**Antimycin A versus DMSO vehicle in human Hep-G2 cells: polar metabolites (HILIC, negative mode)**

Hep-G2 human hepatoblastoma cells were exposed for 2 h to antimycin A, which blocks complex III of the mitochondrial electron transport chain, or to the DMSO vehicle. The concentration used lowers viability by about 10%. Polar metabolites were measured by HILIC LC-MS in negative ion mode.

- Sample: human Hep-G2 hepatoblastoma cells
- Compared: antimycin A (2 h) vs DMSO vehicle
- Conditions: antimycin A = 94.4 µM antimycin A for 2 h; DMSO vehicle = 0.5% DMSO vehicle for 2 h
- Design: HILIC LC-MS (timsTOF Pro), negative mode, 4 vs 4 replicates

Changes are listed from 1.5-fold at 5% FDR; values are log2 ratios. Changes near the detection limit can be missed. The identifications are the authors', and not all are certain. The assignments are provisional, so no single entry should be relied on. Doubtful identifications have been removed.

Of 13 compounds compared, 1 was higher and 3 lower in “antimycin A” than in “DMSO vehicle”.

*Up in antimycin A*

| molecule | log2 fold change | consistent replicates |
| --- | --- | --- |
| Tryptophan | +2.2 | 4/4 |

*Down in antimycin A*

| metabolite | log2 fold change | consistent replicates |
| --- | --- | --- |
| Glucose 1-phosphate | -2.3 | 4/4 |
| UDP-glucose | -2.2 | 4/4 |
| UDP-glucuronic acid | -1.1 | 4/4 |

Glucose 1-phosphate, UDP-glucose and UDP-glucuronic acid decrease, a pattern also seen with the uncoupler FCCP and the redox-cycling quinones.